Dihydrokaempferol

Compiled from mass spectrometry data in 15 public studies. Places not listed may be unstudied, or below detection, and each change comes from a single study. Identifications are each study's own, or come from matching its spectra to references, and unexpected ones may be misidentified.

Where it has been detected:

• wine (Vitis vinifera)	2 studies
• leaf (Camellia sinensis)	1 study
• plant-based burger (Cicer arietinum with Beta vulgaris with Daucus carota with Allium cepa with Allium sativum with Avena sativa with Manihot esculenta)	1 study
• leaf (Ginkgo biloba)	1 study
• root (Glycine max)	1 study
• feces (Homo sapiens)	1 study
• seed (Medicago truncatula)	1 study
• cecal contents (Mus musculus)	1 study
• grain (Oryza sativa)	1 study
• needle (Pinus nigra)	1 study
• leaf (Populus deltoides)	1 study
• phloem (Populus deltoides)	1 study
• cecal content (Rattus norvegicus)	1 study
• callus (Rhododendron bailiense)	1 study
• seed (Sorghum bicolor)	1 study

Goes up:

• developing grains of Sorghum bicolor 32 days after flowering; glutinous cultivar GJH1 vs non-glutinous cultivar BTx623: 100-fold (n=3)